Title: N-Acetylalliin

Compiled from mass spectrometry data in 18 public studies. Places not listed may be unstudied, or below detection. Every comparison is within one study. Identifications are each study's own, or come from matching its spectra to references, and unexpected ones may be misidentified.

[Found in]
blood plasma (Homo sapiens) [10 studies]
blood serum (Homo sapiens) [6 studies]
urine (Homo sapiens) [4 studies]

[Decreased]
ultra-processed diet vs unprocessed diet (2 weeks each, crossover), in urine (spot and 24-h) of adults in an inpatient feeding trial: 3.3× (n=20)